# Metabolites in meadow buttercup (Ranunculus acris) leaves from a grassland biodiversity experiment

Leaves of meadow buttercup, a common grassland herb, were collected at peak biomass in May from plots of a long-running grassland experiment near Jena, Germany, whose plots differ in sown plant species richness. Leaves were frozen, freeze-dried and extracted in aqueous methanol with acetate buffer. The extracts were profiled by untargeted reversed-phase liquid chromatography–mass spectrometry in positive mode, with compounds named from their fragmentation spectra. Samples from plots of different species richness are combined here.

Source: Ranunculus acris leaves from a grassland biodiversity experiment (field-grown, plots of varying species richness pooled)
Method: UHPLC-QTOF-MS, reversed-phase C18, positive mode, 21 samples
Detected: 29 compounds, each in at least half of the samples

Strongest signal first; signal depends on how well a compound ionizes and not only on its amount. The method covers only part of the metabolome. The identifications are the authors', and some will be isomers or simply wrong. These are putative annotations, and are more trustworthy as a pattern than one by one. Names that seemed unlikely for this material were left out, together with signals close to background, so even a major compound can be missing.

Orientin; Vicenin-1; Vitexin; Glutamic acid; LPC 16:0; Vicenin III: found in 19 of 21; LPE 16:0; LPC 18:3; LPE 18:2; LPE 18:3; Quinic acid; Chrysoeriol; Tyrosine.
Vanillic acid; Adenine; 13-HOTrE: found in 20 of 21; Glutamine; Ferulic acid; Luteolin 7-glucoside; Roseoside; Sinapic acid; Phenylacetic acid: found in 20 of 21; Pantothenic acid; LPE 18:0; LPE 18:1; Pyridoxine.
Sinapoyl glucoside: found in 11 of 21; gamma-Glu-Val: found in 19 of 21; Ile-Pro: found in 18 of 21.

Flavone C-glycosides dominate the named compounds, with orientin well ahead of vicenin-1 and vitexin; this group of flavonoids is known from other members of the buttercup family. These isomeric glycosides (for example orientin and isoorientin) are hard to tell apart from mass spectra alone, so the exact isomer is uncertain. Lysophosphatidylcholines and lysophosphatidylethanolamines make up most of the rest of the top of the list.